Title: Protein abundance in egg-cell-like callus of Arabidopsis thaliana [1-347 of 13544]

Callus is an undifferentiated mass of plant cells grown in culture. This callus was described as having egg-cell-like character, and it was grown under continuous light. Proteins were measured by label-free mass spectrometry and their amounts estimated from iBAQ values.

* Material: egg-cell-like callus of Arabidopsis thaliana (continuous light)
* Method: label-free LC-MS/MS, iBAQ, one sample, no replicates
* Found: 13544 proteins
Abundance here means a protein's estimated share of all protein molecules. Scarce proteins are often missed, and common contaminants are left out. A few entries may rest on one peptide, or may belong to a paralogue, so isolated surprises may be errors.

* A1 [AT5G60390]; 0.83%
* At5g48480, Uncharacterized protein At5g48480 [Q9LV66]; 0.68%
* RUB1, Ubiquitin-NEDD8-like protein RUB1 [Q9SHE7]; 0.5%
* ENO2, Bifunctional enolase 2/transcriptional activator [P25696]; 0.48%
* GAPC1, Glyceraldehyde-3-phosphate dehydrogenase GAPC1, cytosolic [P25858]; 0.45%
* RPL14B, Large ribosomal subunit protein eL14y [Q9T043]; 0.43%
* RPS8A, Small ribosomal subunit protein eS8z [Q93VG5]; 0.42%
* LOS1, Elongation factor 2 [Q9ASR1]; 0.41%
* RPS17B, Small ribosomal subunit protein eS17y [Q9SJ36]; 0.4%
* TUBB3 [AT5G62700]; 0.38%
* APX1, L-ascorbate peroxidase 1, cytosolic [Q05431]; 0.38%
* HSP70-1, Heat shock 70 kDa protein 1 [P22953]; 0.38%
* RPL9B, Large ribosomal subunit protein uL6z/uL6y [P49209]; 0.37%
* ACT7, Actin-7 [P53492]; 0.36%
* HSP90-2, Heat shock protein 90-2 [P55737]; 0.36%
* H2B, Histone H2B.6 [O23629]; 0.35%
* RPL15A, Large ribosomal subunit protein eL15z [O23515]; 0.33%
* At1g07660, Histone H4 [P59259]; 0.32%
* DIR6, Dirigent protein 6 [Q9SUQ8]; 0.32%
* RPL5A, Large ribosomal subunit protein uL18z [Q8LBI1]; 0.31%
* At2g31390, Probable fructokinase-1 [Q9SID0]; 0.3%
* AAC1, ADP,ATP carrier protein 1, mitochondrial [P31167]; 0.3%
* RPL23AB, Large ribosomal subunit protein uL23y [Q9M3C3]; 0.29%
* TUBA4 [AT1G50010]; 0.29%
* CTIMC, Triosephosphate isomerase, cytosolic [P48491]; 0.29%
* RPS4B, Small ribosomal subunit protein eS4y [P49204]; 0.29%
* RPS20A, Small ribosomal subunit protein uS10z/uS10x [P49200]; 0.29%
* PRXIIB, Peroxiredoxin-2B [Q9XEX2]; 0.29%
* RPL27AB, Large ribosomal subunit protein uL15y [Q9LR33]; 0.28%
* At5g08690, ATP synthase subunit beta-2, mitochondrial [P83484]; 0.28%
* FBA8, Fructose-bisphosphate aldolase 8, cytosolic [Q9LF98]; 0.28%
* CICDH, Cytosolic isocitrate dehydrogenase [NADP] [Q9SRZ6]; 0.28%
* RPL8C, Large ribosomal subunit protein uL2x [Q42064]; 0.28%
* RPS6B, Small ribosomal subunit protein eS6y [P51430]; 0.27%
* RPL30C, Large ribosomal subunit protein eL30x [Q9LSA3]; 0.27%
* At5g19510, Elongation factor 1-beta 2 [Q9SCX3]; 0.27%
* RPL6B, Large ribosomal subunit protein eL6y [Q9C9C6]; 0.27%
* RPS13B, Small ribosomal subunit protein uS15y [P59224]; 0.27%
* RAN1, GTP-binding nuclear protein Ran-1 [P41916]; 0.27%
* LTP2, Non-specific lipid-transfer protein 2 [Q9S7I3]; 0.26%
* RPS5A, Small ribosomal subunit protein uS7z [Q9ZUT9]; 0.26%
* At1g30230, Elongation factor 1-delta 1 [P48006]; 0.26%
* RPL18AB, Large ribosomal subunit protein eL20y [P51418]; 0.25%
* PAE11, Pectin acetylesterase 11 [Q9FH82]; 0.25%
* RPL23A, Large ribosomal subunit protein uL14x/uL14z/uL14y [P49690]; 0.25%
* METK3, S-adenosylmethionine synthase 3 [Q9SJL8]; 0.24%
* RPSaA, Small ribosomal subunit protein uS2z [Q08682]; 0.24%
* SAHH1, Adenosylhomocysteinase 1 [O23255]; 0.24%
* MS1, 5-methyltetrahydropteroyltriglutamate--homocysteine methyltransferase 1 [O50008]; 0.24%
* LTPG31, Non-specific lipid transfer protein GPI-anchored 31 [Q8VYI9]; 0.24%
* RPL11B, Large ribosomal subunit protein uL5y/uL5x/uL5w [P42794]; 0.23%
* RBG2, Glycine-rich RNA-binding protein 2, mitochondrial [Q9SVM8]; 0.23%
* RPP2A, Large ribosomal subunit protein P2z [P51407]; 0.23%
* CDC48A, Cell division control protein 48 homolog A [P54609]; 0.22%
* RPL18C, Large ribosomal subunit protein eL18x [Q940B0]; 0.22%
* VDAC1, Mitochondrial outer membrane protein porin 1 [Q9SRH5]; 0.22%
* RPL32A, Large ribosomal subunit protein eL32z [P49211]; 0.22%
* HTR2, Histone H3.1 [P59226]; 0.21%
* PER49, Peroxidase 49 [O23237]; 0.21%
* RPS15AA, Small ribosomal subunit protein uS8z/uS8w [P42798]; 0.21%
* At1g53240, Malate dehydrogenase 1, mitochondrial [Q9ZP06]; 0.21%
* RPS3B, Small ribosomal subunit protein uS3y [Q9M339]; 0.21%
* CYP18-4, Peptidyl-prolyl cis-trans isomerase CYP18-4 [Q42406]; 0.2%
* ACO3, Aconitate hydratase 3, mitochondrial [Q9SIB9]; 0.2%
* RPS9B, Small ribosomal subunit protein uS4z [Q9LXG1]; 0.2%
* RPL28A, Large ribosomal subunit protein eL28z [O82204]; 0.19%
* GSTF9, Glutathione S-transferase F9 [O80852]; 0.19%
* MDH1, Malate dehydrogenase 1, cytoplasmic [P93819]; 0.19%
* At1g57720, Probable elongation factor 1-gamma 2 [Q9FVT2]; 0.19%
* PDF2.2, Defensin-like protein 2 [Q39182]; 0.19%
* At3g62290, AT3G62290 protein [AT3G62290]; 0.19%
* ARP1, Large ribosomal subunit protein uL3z [P17094]; 0.18%
* RPL26A, Large ribosomal subunit protein uL24z [P51414]; 0.18%
* VDAC3, Mitochondrial outer membrane protein porin 3 [Q9SMX3]; 0.18%
* RPS2C, Small ribosomal subunit protein uS5x [P49688]; 0.18%
* RPS11A, Small ribosomal subunit protein uS17z [P16181]; 0.18%
* RPS16A, Small ribosomal subunit protein uS9z [Q9SK22]; 0.18%
* RPS14C, Small ribosomal subunit protein uS11x [P42036]; 0.18%
* At3g18280, (thale cress) hypothetical protein [AT3G18280]; 0.18%
* CPN10, 10 kDa chaperonin, mitochondrial [P34893]; 0.18%
* FBA3, Fructose-bisphosphate aldolase 3, chloroplastic [Q9ZU52]; 0.18%
* FIB1, rRNA 2'-O-methyltransferase fibrillarin 1 [Q9FEF8]; 0.18%
* RPL4D, Large ribosomal subunit protein uL4y [P49691]; 0.18%
* PGK3, Phosphoglycerate kinase 3, cytosolic [Q9SAJ4]; 0.18%
* RPP0B, Large ribosomal subunit protein uL10y [Q42112]; 0.18%
* ASP2, Aspartate aminotransferase, cytoplasmic isozyme 1 [P46645]; 0.18%
* ANN1, Annexin D1 [Q9SYT0]; 0.18%
* NDK1, Nucleoside diphosphate kinase 1 [P39207]; 0.18%
* AT5G13420; 0.17%
* RPL7AB, Large ribosomal subunit protein eL8y [Q9LZH9]; 0.17%
* RPS23B, Small ribosomal subunit protein uS12y [P49201]; 0.17%
* RPS7C, Small ribosomal subunit protein eS7x [Q8LD03]; 0.17%
* EIF4A1, Eukaryotic initiation factor 4A-1 [P41376]; 0.17%
* UBC10, Ubiquitin-conjugating enzyme E2 10 [P35133]; 0.17%
* RPL27B, Large ribosomal subunit protein eL27y [Q8LCL3]; 0.16%
* TCTP1, Translationally-controlled tumor protein 1 [P31265]; 0.16%
* RPL13B, Large ribosomal subunit protein eL13z [P41127]; 0.16%
* RPS28A, Small ribosomal subunit protein eS28z/eS28y [Q9SR73]; 0.16%
* RPP3B, Large ribosomal subunit protein P3y [Q9LVC9]; 0.16%
* ADH1, Alcohol dehydrogenase class-P [P06525]; 0.16%
* GSTF10, Glutathione S-transferase F10 [P42761]; 0.16%
* PGIP1, Polygalacturonase inhibitor 1 [Q9M5J9]; 0.16%
* RPS24B, Small ribosomal subunit protein eS24y [Q8LC83]; 0.15%
* RPL21A, Large ribosomal subunit protein eL21z/eL21y [Q43291]; 0.15%
* At2g07698, ATP synthase subunit alpha, mitochondrial [AT2G07698]; 0.15%
* GDH2, Glutamate dehydrogenase 2 [Q38946]; 0.15%
* LAP1, Leucine aminopeptidase 1 [P30184]; 0.15%
* At1g52740, Probable histone H2A variant 3 [Q9C944]; 0.15%
* AT3G47800; 0.15%
* CHI-B, Basic endochitinase B [P19171]; 0.14%
* ADK1, Adenosine kinase 1 [Q9SF85]; 0.14%
* PLDALPHA1, Phospholipase D alpha 1 [Q38882]; 0.14%
* METK4, S-adenosylmethionine synthase 4 [Q9LUT2]; 0.14%
* RPL10C, Large ribosomal subunit protein uL16x [Q93W22]; 0.14%
* RPL12B, Large ribosomal subunit protein uL11y [Q9LFH5]; 0.14%
* PBP1, PYK10-binding protein 1 [O04314]; 0.14%
* RPS27AB, Ubiquitin-ribosomal protein eS31y fusion protein [P59232]; 0.14%
* PER15, Peroxidase 15 [Q9SI16]; 0.14%
* At3g58610, Ketol-acid reductoisomerase, chloroplastic [Q05758]; 0.13%
* RPS3AB, Small ribosomal subunit protein eS1y [Q42262]; 0.13%
* DJ1A, Protein DJ-1 homolog A [Q9FPF0]; 0.13%
* At3g08030, Uncharacterized protein At3g08030 [AT3G08030]; 0.13%
* CBSX3, CBS domain-containing protein CBSX3, mitochondrial [Q9LEV3]; 0.13%
* MSD1, Superoxide dismutase [Mn] 1, mitochondrial [O81235]; 0.13%
* CPN60, Chaperonin CPN60, mitochondrial [P29197]; 0.12%
* At5g11200, RNA helicase [AT5G11200]; 0.12%
* FKBP12, Peptidyl-prolyl cis-trans isomerase FKBP12 [Q8LGG0]; 0.12%
* ANN2, Annexin D2 [Q9XEE2]; 0.12%
* VDAC2, Mitochondrial outer membrane protein porin 2 [Q9FJX3]; 0.12%
* BIP2, Heat shock 70 kDa protein BIP2 [Q39043]; 0.12%
* POP2, Gamma-aminobutyrate transaminase POP2, mitochondrial [Q94CE5]; 0.12%
* EBP1, ERBB-3 BINDING PROTEIN 1 [Q96327]; 0.12%
* RPL37AC, Large ribosomal subunit protein eL43y [Q8RXU5]; 0.12%
* RPS18A, Small ribosomal subunit protein uS13z/uS13y/uS13x [P34788]; 0.12%
* ACR12, ACT domain-containing protein ACR12 [Q9LZ23]; 0.12%
* PCNA, Proliferating cellular nuclear antigen 1 [Q9M7Q7]; 0.12%
* P23-1, Co-chaperone protein p23-1 [Q8L7U4]; 0.12%
* PER30, Peroxidase 30 [Q9LSY7]; 0.12%
* BGLU23, Beta-glucosidase 23 [Q9SR37]; 0.11%
* RACK1A, Small ribosomal subunit protein RACK1z [O24456]; 0.11%
* ELF5A-2, Eukaryotic translation initiation factor 5A-2 [Q93VP3]; 0.11%
* RPL8A, Large ribosomal subunit protein uL2z [P46286]; 0.11%
* At2g20420, Succinate--CoA ligase [ADP-forming] subunit beta, mitochondrial [O82662]; 0.11%
* RPS7A, Small ribosomal subunit protein eS7z [Q9C514]; 0.11%
* PPA6, Soluble inorganic pyrophosphatase 6, chloroplastic [Q9LXC9]; 0.11%
* PER34, Peroxidase 34 [Q9SMU8]; 0.11%
* PGM2, Probable 2,3-bisphosphoglycerate-independent phosphoglycerate mutase 2 [Q9M9K1]; 0.11%
* At1g15320, Seed dormancy control protein [AT1G15320]; 0.11%
* RPL22B, Large ribosomal subunit protein eL22z [Q9M9W1]; 0.11%
* RNS1, Ribonuclease 1 [P42813]; 0.11%
* NADP-ME2, NADP-dependent malic enzyme 2 [Q9LYG3]; 0.11%
* TIF3I1, Eukaryotic translation initiation factor 3 subunit I [Q38884]; 0.11%
* PHB3, Prohibitin-3, mitochondrial [O04331]; 0.1%
* RPN11, 26S proteasome non-ATPase regulatory subunit 14 homolog [Q9LT08]; 0.1%
* ASPG1, Protein ASPARTIC PROTEASE IN GUARD CELL 1 [Q9LS40]; 0.1%
* At4g09750, NAD(P)-binding Rossmann-fold superfamily protein [AT4G09750]; 0.1%
* PGDH1, D-3-phosphoglycerate dehydrogenase 1, chloroplastic [O49485]; 0.1%
* RPL28C, Large ribosomal subunit protein eL28y [Q9M0E2]; 0.1%
* CYP18-3, Peptidyl-prolyl cis-trans isomerase CYP18-3 [P34790]; 0.1%
* OMT1, Flavone 3'-O-methyltransferase 1 [Q9FK25]; 0.1%
* MPPalpha1, Probable mitochondrial-processing peptidase subunit alpha-1, mitochondrial [Q9ZU25]; 0.1%
* SUMO1, Small ubiquitin-related modifier 1 [P55852]; 0.1%
* RPT6A, 26S proteasome regulatory subunit 8 homolog A [Q9C5U3]; 0.099%
* HSP70-10, Heat shock 70 kDa protein 10, mitochondrial [Q9LDZ0]; 0.098%
* GSTF2, Glutathione S-transferase F2 [P46422]; 0.098%
* SHM4, Serine hydroxymethyltransferase 4 [O23254]; 0.098%
* HINT1, Adenylylsulfatase HINT1 [Q8GUN2]; 0.098%
* AT5G62350; 0.098%
* GAD1, Glutamate decarboxylase 1 [Q42521]; 0.097%
* PAB1, Proteasome subunit alpha type-2-A [O23708]; 0.097%
* PIP2-7, Aquaporin PIP2-7 [P93004]; 0.096%
* RPL7B, Large ribosomal subunit protein uL30y [P60040]; 0.096%
* VHA-B1, V-type proton ATPase subunit B1 [P11574]; 0.095%
* ATJ3, Chaperone protein dnaJ 3 [Q94AW8]; 0.095%
* ACO2, 1-aminocyclopropane-1-carboxylate oxidase 2 [Q41931]; 0.093%
* PBA1, Proteasome subunit beta type-6 [Q8LD27]; 0.093%
* CYP19-1, Peptidyl-prolyl cis-trans isomerase CYP19-1 [Q38900]; 0.092%
* At4g20830, Berberine bridge enzyme-like 19 [Q9SVG4]; 0.092%
* At4g10480, Nascent polypeptide-associated complex subunit alpha-like protein 4 [Q9SZY1]; 0.092%
* IDH1, Isocitrate dehydrogenase [NAD] regulatory subunit 1, mitochondrial [Q8LFC0]; 0.092%
* SQD1, UDP-sulfoquinovose synthase, chloroplastic [O48917]; 0.092%
* RPS26B, Small ribosomal subunit protein eS26z [Q8LPJ7]; 0.092%
* MDAR2, Monodehydroascorbate reductase 2 [Q93WJ8]; 0.091%
* RPT3, 26S proteasome regulatory subunit 6B homolog [Q9SEI4]; 0.091%
* LPD1, Dihydrolipoyl dehydrogenase 1, mitochondrial [Q9M5K3]; 0.091%
* PAG1, Proteasome subunit alpha type-3 [O23715]; 0.09%
* DHAR1, Glutathione S-transferase DHAR1, mitochondrial [Q9FWR4]; 0.09%
* GRF4, 14-3-3-like protein GF14 phi [P46077]; 0.09%
* LTPG1, Non-specific lipid transfer protein GPI-anchored 1 [Q9C7F7]; 0.09%
* RPT1A, 26S proteasome regulatory subunit 7 homolog A [Q9SSB5]; 0.089%
* FBA6, Fructose-bisphosphate aldolase 6, cytosolic [Q9SJQ9]; 0.089%
* EXLA1, Expansin-like A1 [Q9LZT4]; 0.089%
* TKL-1, Transketolase-1, chloroplastic [Q8RWV0]; 0.089%
* PDH2, Pyruvate dehydrogenase E1 component subunit beta-1, mitochondrial [Q38799]; 0.089%
* CPN20, 20 kDa chaperonin, chloroplastic [O65282]; 0.087%
* RPT4A, 26S proteasome regulatory subunit 10B homolog A [Q9SEI3]; 0.087%
* PME18, Pectinesterase/pectinesterase inhibitor 18 [Q1JPL7]; 0.087%
* CHC2, Clathrin heavy chain 2 [Q0WLB5]; 0.087%
* GLN1-3, Glutamine synthetase cytosolic isozyme 1-3 [Q9LVI8]; 0.086%
* PGD2, 6-phosphogluconate dehydrogenase, decarboxylating 2 [Q9FWA3]; 0.086%
* At4g30010, AT4g30010/F6G3_40 [AT4G30010]; 0.085%
* NOP5-2, Probable nucleolar protein 5-2 [Q9MAB3]; 0.085%
* GSTF6, Glutathione S-transferase F6 [P42760]; 0.085%
* AVP1, Pyrophosphate-energized vacuolar membrane proton pump 1 [P31414]; 0.085%
* BTF3, Basic transcription factor 3 [Q9SMW7]; 0.084%
* VTC4, Inositol-phosphate phosphatase [Q9M8S8]; 0.083%
* XTH4, Xyloglucan endotransglucosylase/hydrolase protein 4 [Q39099]; 0.083%
* GLX1, Lactoylglutathione lyase GLX1 [O65398]; 0.083%
* At1g78830, EP1-like glycoprotein 2 [Q9ZVA2]; 0.083%
* At5g20950, Beta-D-glucan exohydrolase-like protein [AT5G20950]; 0.083%
* At1g74010, strictosidine synthase [AT1G74010]; 0.083%
* ALAAT1, Alanine aminotransferase 1, mitochondrial [F4I7I0]; 0.083%
* HSP70-3, Heat shock 70 kDa protein 3 [O65719]; 0.083%
* PSAT1, Phosphoserine aminotransferase 1, chloroplastic [Q96255]; 0.082%
* NIT1, Nitrilase 1 [P32961]; 0.082%
* SBT1.8, Subtilisin-like protease SBT1.8 [Q9ZUF6]; 0.082%
* RPS10C, Small ribosomal subunit protein eS10x [Q9LTF2]; 0.082%
* HSP70-9, Heat shock 70 kDa protein 9, mitochondrial [Q8GUM2]; 0.082%
* PBG1, Proteasome subunit beta type-4 [Q7DLR9]; 0.082%
* FSD1, Superoxide dismutase [Fe] 1, chloroplastic [P21276]; 0.082%
* At5g13850, Nascent polypeptide-associated complex subunit alpha-like protein 3 [Q6ICZ8]; 0.082%
* GLPK, Glycerol kinase [Q9M8L4]; 0.082%
* RPN6, 26S proteasome non-ATPase regulatory subunit 11 homolog [Q9LP45]; 0.082%
* HSP70-14, Heat shock 70 kDa protein 14 [Q9S7C0]; 0.081%
* NOP56 [AT1G56110]; 0.081%
* At2g35605, (thale cress) hypothetical protein [AT2G35605]; 0.081%
* At1g54690, Probable histone H2AXb [Q9S9K7]; 0.081%
* RBG7, Glycine-rich RNA-binding protein 7 [Q03250]; 0.081%
* SMD1B, Small nuclear ribonucleoprotein SmD1b [Q9SY09]; 0.08%
* GAMMACA2, Gamma carbonic anhydrase 2, mitochondrial [Q9C6B3]; 0.08%
* MPPbeta, Probable mitochondrial-processing peptidase subunit beta, mitochondrial [Q42290]; 0.079%
* CYS4, Cysteine proteinase inhibitor 4 [Q84WT8]; 0.079%
* PBF1, Proteasome subunit beta type-1 [P42742]; 0.079%
* CYP83B1, Cytochrome P450 83B1 [O65782]; 0.079%
* LSM2, Sm-like protein LSM2 [Q1H595]; 0.078%
* TIM, Triosephosphate isomerase, chloroplastic [Q9SKP6]; 0.077%
* RPL38A, Large ribosomal subunit protein eL38z/eL38y [O22860]; 0.077%
* RPL34B, Large ribosomal subunit protein eL34y [Q9FE65]; 0.077%
* MPT3, Mitochondrial phosphate carrier protein 3, mitochondrial [Q9FMU6]; 0.077%
* At4g28440, Uncharacterized protein At4g28440 [O49453]; 0.077%
* NTF2B, Nuclear transport factor 2B [Q9C7F5]; 0.077%
* PGK1, Phosphoglycerate kinase 1, chloroplastic [Q9LD57]; 0.077%
* AT1G03220; 0.077%
* RPS14A, Small ribosomal subunit protein uS11z [Q9SIH0]; 0.077%
* MDAR1, Monodehydroascorbate reductase 1, peroxisomal [Q9LFA3]; 0.077%
* SDH1-1, Succinate dehydrogenase [ubiquinone] flavoprotein subunit 1, mitochondrial [O82663]; 0.076%
* IIL1, 3-isopropylmalate dehydratase large subunit, chloroplastic [Q94AR8]; 0.076%
* PAE1, Proteasome subunit alpha type-5-A [O81149]; 0.075%
* VHA-A, V-type proton ATPase catalytic subunit A [O23654]; 0.075%
* BOB1, Protein BOBBER 1 [Q9LV09]; 0.075%
* UGP1, UTP--glucose-1-phosphate uridylyltransferase 1 [P57751]; 0.075%
* At3g12390, Nascent polypeptide-associated complex subunit alpha-like protein 1 [Q9LHG9]; 0.075%
* At3g47520, Malate dehydrogenase, chloroplastic [Q9SN86]; 0.075%
* At2g43610, Endochitinase At2g43610 [O22842]; 0.075%
* RPS11C, Small ribosomal subunit protein uS17x [P42733]; 0.074%
* PIP1-3, Aquaporin PIP1-3 [Q08733]; 0.074%
* CSY4, Citrate synthase 4, mitochondrial [P20115]; 0.074%
* SBT1.7, Subtilisin-like protease SBT1.7 [O65351]; 0.073%
* PAB2, Polyadenylate-binding protein 2 [P42731]; 0.073%
* At5g47030, ATP synthase subunit delta', mitochondrial [Q96252]; 0.073%
* RPS24A, Small ribosomal subunit protein eS24z [Q9SS17]; 0.073%
* CPN60A1, Chaperonin 60 subunit alpha 1, chloroplastic [P21238]; 0.073%
* ALDH2B4, Aldehyde dehydrogenase family 2 member B4, mitochondrial [Q9SU63]; 0.073%
* RPS28C, Small ribosomal subunit protein eS28x [P34789]; 0.072%
* YchF1, Obg-like ATPase 1 [Q9SA73]; 0.072%
* ADH2, Alcohol dehydrogenase class-3 [Q96533]; 0.072%
* PHB1, Prohibitin-1, mitochondrial [O49460]; 0.072%
* CCT2, T-complex protein 1 subunit beta [Q940P8]; 0.072%
* HDT3, Histone deacetylase HDT3 [Q9LZR5]; 0.072%
* RPL19A, Large ribosomal subunit protein eL19x [Q9SRX2]; 0.072%
* RPN12A, 26S proteasome non-ATPase regulatory subunit 8 homolog A [Q9SGW3]; 0.072%
* IDH5, Isocitrate dehydrogenase [NAD] catalytic subunit 5, mitochondrial [Q945K7]; 0.071%
* PBD2, Proteasome subunit beta type-2-B [O24633]; 0.071%
* At5g20160, H/ACA ribonucleoprotein complex subunit 2 [AT5G20160]; 0.071%
* AT3G53990; 0.071%
* HSP90-6, Heat shock protein 90-6, mitochondrial [F4JFN3]; 0.071%
* PAD1, Proteasome subunit alpha type-7-A [P30186]; 0.071%
* RPL34C, Large ribosomal subunit protein eL34x [Q9LJW6]; 0.07%
* RPN2A, 26S proteasome non-ATPase regulatory subunit 1 homolog A [O48844]; 0.07%
* At4g24830, Argininosuccinate synthase, chloroplastic [Q9SZX3]; 0.07%
* LYSA2, Diaminopimelate decarboxylase 2, chloroplastic [Q94A94]; 0.07%
* RPS27D, Small ribosomal subunit protein eS27w [Q8L953]; 0.07%
* RGP2, UDP-arabinopyranose mutase 2 [Q9LFW1]; 0.069%
* GASA1, Gibberellin-regulated protein 1 [P46689]; 0.069%
* AT1G03230; 0.069%
* RPL35A, Large ribosomal subunit protein uL29z [Q9SF53]; 0.069%
* VHA-c3 [AT4G34720]; 0.069%
* RPL13AA, Large ribosomal subunit protein uL13z [Q9SFU1]; 0.069%
* At3g11710, Lysine--tRNA ligase, cytoplasmic [Q9ZPI1]; 0.068%
* RPS15A, Small ribosomal subunit protein uS19u [Q08112]; 0.068%
* VHA-E1, V-type proton ATPase subunit E1 [Q39258]; 0.068%
* YMF19, ATP synthase protein YMF19 [P93303]; 0.068%
* TRI, Tropinone reductase homolog At2g29330 [Q9ZW16]; 0.068%
* NAP1;2, Nucleosome assembly protein 1;2 [Q9ZUP3]; 0.068%
* RPL4A, Large ribosomal subunit protein uL4z [Q9SF40]; 0.067%
* RPL17B, Large ribosomal subunit protein uL22y [P51413]; 0.067%
* RPS2B, Small ribosomal subunit protein uS5y/uS5u/uS5v [Q93VB8]; 0.067%
* At1g24360, 3-oxoacyl-[acyl-carrier-protein] reductase, chloroplastic [P33207]; 0.067%
* PRF2, Profilin-2 [Q42418]; 0.067%
* CAD5, Cinnamyl alcohol dehydrogenase 5 [O49482]; 0.067%
* CYTB5-E, Cytochrome b5 isoform E [Q42342]; 0.067%
* GPX6, Probable phospholipid hydroperoxide glutathione peroxidase 6, mitochondrial [O48646]; 0.066%
* SUS1, Sucrose synthase 1 [P49040]; 0.066%
* UBA1, Ubiquitin-activating enzyme E1 1 [P93028]; 0.066%
* At5g08300, Succinate--CoA ligase [ADP-forming] subunit alpha-1, mitochondrial [P68209]; 0.066%
* PDX13, Pyridoxal 5'-phosphate synthase subunit PDX1.3 [Q8L940]; 0.065%
* RPL10AA, Large ribosomal subunit protein uL1z [Q8VZB9]; 0.065%
* TIF3F1, Eukaryotic translation initiation factor 3 subunit F [O04202]; 0.064%
* PBC1, Proteasome subunit beta type-3-A [Q9XI05]; 0.064%
* At5g13450, ATP synthase subunit O, mitochondrial [Q96251]; 0.064%
* TUBA3 [AT5G19780]; 0.064%
* AHA1, ATPase 1, plasma membrane-type [P20649]; 0.064%
* SMD1A, Small nuclear ribonucleoprotein SmD1a [Q9SSF1]; 0.064%
* At2g20490, H/ACA ribonucleoprotein complex subunit 3-like protein [Q93XX8]; 0.064%
* At5g52840, Probable NADH dehydrogenase [ubiquinone] 1 alpha subcomplex subunit 5, mitochondrial [Q9FLX7]; 0.063%
* ATPC, ATP synthase subunit gamma, mitochondrial [Q96250]; 0.063%
* At4g22690, Putative cytochrome P450 protein [AT4G22690]; 0.063%
* PCK1, Phosphoenolpyruvate carboxykinase (ATP) 1 [Q9T074]; 0.062%
* PBE1, Proteasome subunit beta type-5-A [O23717]; 0.062%
* SDH2-1, Succinate dehydrogenase [ubiquinone] iron-sulfur subunit 1, mitochondrial [Q8LBZ7]; 0.062%
* TRX3, Thioredoxin H3 [Q42403]; 0.062%
* RPL6A, Large ribosomal subunit protein eL6z [Q9FZ76]; 0.062%
* At1g04170, protein-synthesizing GTPase [AT1G04170]; 0.061%
* PAA2, Proteasome subunit alpha type-6-B [O81147]; 0.061%
* DAP, LL-diaminopimelate aminotransferase, chloroplastic [Q93ZN9]; 0.061%
* APX3, L-ascorbate peroxidase 3 [Q42564]; 0.061%
* CCT6B, T-complex protein 1 subunit zeta 2 [Q8L7N0]; 0.061%
* GSTU19, Glutathione S-transferase U19 [Q9ZRW8]; 0.061%
* At2g36580, Pyruvate kinase [AT2G36580]; 0.061%
* RPN7, 26S proteasome non-ATPase regulatory subunit 6 homolog [Q93Y35]; 0.06%
* PAF1, Proteasome subunit alpha type-1-A [P34066]; 0.06%
* RPL30B, Large ribosomal subunit protein eL30y [Q8VZ19]; 0.06%
* CLPC1, Chaperone protein ClpC1, chloroplastic [Q9FI56]; 0.06%
* TUBB4, Tubulin beta-4 chain [P24636]; 0.059%
* HP30-2, Chloroplastic import inner membrane translocase subunit HP30-2 [Q9FLT9]; 0.059%
* RBP45C, Polyadenylate-binding protein RBP45C [Q93W34]; 0.059%
* CNX1, Calnexin homolog 1 [P29402]; 0.059%
* RPS27B, Small ribosomal subunit protein eS27y [Q9M2F1]; 0.059%
* RPN3A, 26S proteasome non-ATPase regulatory subunit 3 homolog A [Q9LNU4]; 0.059%
* HSP70-6, Heat shock 70 kDa protein 6, chloroplastic [Q9STW6]; 0.059%
* GRF10, 14-3-3-like protein GF14 epsilon [P48347]; 0.059%
* At1g33590, Leucine-rich repeat (LRR) family protein [AT1G33590]; 0.058%
* At5g19440, NAD-dependent epimerase/dehydratase domain-containing protein [AT5G19440]; 0.058%
* CCT7, T-complex protein 1 subunit eta [Q9SF16]; 0.058%
* At1g51060, Probable histone H2A.1 [Q9C681]; 0.058%
* TIF3E1, Eukaryotic translation initiation factor 3 subunit E [Q9C5Z3]; 0.058%
* CCT1, T-complex protein 1 subunit alpha [P28769]; 0.058%

Ribosomal proteins, translation elongation factors, heat shock proteins and glycolytic enzymes fill the top of the list. This pattern suits actively growing cultured cells. No photosynthetic protein ranks among the most abundant. An uncharacterized protein, At5g48480, and dirigent protein DIR6 are unusually prominent.